## Metabolites annotated in potato (Solanum tuberosum) leaves by widely targeted LC-MS/MS

Leaves were taken from potato plants after a brief dip in either guvermectin or water and then freeze-dried and extracted with 70% methanol. Guvermectin is a nucleoside made by Streptomyces that promotes plant growth and disease resistance, partly by redirecting phenylalanine metabolism toward flavonoids. The extracts were profiled by multiple-reaction monitoring against a library of plant metabolites, and this page lists the compounds named across all samples, treated and untreated together.

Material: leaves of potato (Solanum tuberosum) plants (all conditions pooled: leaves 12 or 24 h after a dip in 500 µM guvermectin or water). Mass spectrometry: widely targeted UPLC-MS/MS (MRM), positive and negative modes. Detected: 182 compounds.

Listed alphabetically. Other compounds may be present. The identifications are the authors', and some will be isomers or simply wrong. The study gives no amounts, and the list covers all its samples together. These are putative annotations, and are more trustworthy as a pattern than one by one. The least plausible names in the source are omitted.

1-Aminocyclopropanecarboxylic acid
1-Caffeoyl-beta-D-glucose
1-O-Feruloyl-beta-D-glucose (tentative)
1-O-p-Coumaroyl-beta-D-glucose
12,13-DiHOME
12-OPDA
13-HODE (tentative)
13-OxoODE
2-Isopropylmalic acid
2-Oxoglutaric acid
3,5-Dicaffeoylquinic acid
3-Isopropylmalic acid
3-Methyl-2-oxobutanoic acid
4,5-Dicaffeoylquinic acid
4-Hydroxybenzoic acid
5'-Methylthioadenosine
9-HODE (tentative)
9-OxoODE
Abscisic acid
Adenine
Adenosine
Agmatine
Ala-Ala
Ala-Leu
alpha-Linolenic acid
alpha-Solanine
AMP
Anthranilic acid
Arabinose
Arginine
Asparagine
Aspartic acid
Astragalin (tentative)
Azelaic acid
Benzoic acid
Cadaverine
Caffeic acid
Calystegine B1
Calystegine B2
Chlorogenic acid
Cinnamic acid
Citric acid
Citrulline
CMP
Cryptochlorogenic acid
Cytidine
Dehydroascorbic acid
Dihydrocaffeoylputrescine
Dihydroxyacetone phosphate
Ferulic acid (tentative)
Feruloylputrescine
FMN
Fructose
Fructose 6-phosphate
Fumaric acid
GABA
Galactinol
Galacturonic acid
gamma-Glu-Cys
gamma-Glu-Leu
gamma-Glu-Phe
gamma-Glu-Val
Gluconic acid
Glucose
Glucose 1-phosphate
Glucose 6-phosphate
Glucuronic acid
Glutamic acid
Glutamine
Glutathione
Glutathione disulfide
Glycerophosphocholine
GMP
Guanine
Guanosine
Histidine
Homoserine
Hypoxanthine
Indole-3-carboxaldehyde
Indole-3-carboxylic acid
Inositol
Isochlorogenic acid B
Isocitric acid
Isoleucine (tentative)
Isoquercitrin (tentative)
Jasmonic acid
Kaempferol 3-O-rutinoside (tentative)
Khasianine
Kukoamine A
Lauric acid
Leucine (tentative)
Linoleic acid
LPC 14:0
LPC 16:0
LPC 16:1
LPC 18:0
LPC 18:1
LPC 18:2
LPC 18:3
LPE 16:0
LPE 18:0
LPE 18:1
LPE 18:2
LPE 18:3
LPG 16:0
LPI 16:0
Lysine
Malic acid
Maltose
Methionine
Methionine sulfoxide
MG 16:0
MG 18:1
MG 18:2 (tentative)
MG 18:3 (tentative)
Myristic acid
N,N-Bis(dihydrocaffeoyl)spermidine
N-Acetylglutamic acid
N-Caffeoylputrescine
N-Feruloyloctopamine
N-Feruloyltyramine
N-Hydroxypipecolic acid
Neochlorogenic acid
Nicotianamine
Nicotinamide
Nicotinic acid
Oxalic acid
p-Coumaroylputrescine
Palmitic acid
Palmitoleic acid
Pantothenic acid
Paprazine
Phenylalanine
Phenylpyruvic acid
Phosphoenolpyruvic acid
Phosphoethanolamine
Phylloquinone
Pipecolic acid
Pro-Leu
Pro-Phe
Proline
Pseudouridine
Pyridoxal
Pyridoxine
Pyroglutamic acid
Quinic acid
Riboflavin
Ribose
Rutin (tentative)
S-Adenosylhomocysteine
S-Adenosylmethionine
Scopoletin
Scopolin
Sedoheptulose
Shikimic acid
Sinapic acid
Spermine
Sphinganine
Stearic acid
Succinic acid
Sucrose
Threonic acid
Threonine
Thymidine
trans-4-Hydroxyproline
Trehalose 6-phosphate
Trigonelline
Tryptophan
Tyramine
Tyrosine
UDP
UDP-glucose
UDP-N-acetylglucosamine
UMP
Uracil
Uridine
Val-Phe
Valine
Vanillic acid
Xanthine
Xanthosine
Xylose

Beyond central metabolites, the list holds many defence compounds typical of Solanaceae: the glycoalkaloids alpha-solanine and khasianine, the nortropane calystegines, and hydroxycinnamic acid amides such as kukoamine A, feruloylputrescine and N-feruloyltyramine. Caffeoylquinic acids, including chlorogenic acid and several dicaffeoylquinic isomers, appear alongside flavonol glycosides such as rutin and kaempferol 3-O-rutinoside. Jasmonic acid, 12-OPDA and several hydroxy and oxo fatty acids represent oxylipin signalling, and some names are flagged as tentative annotations.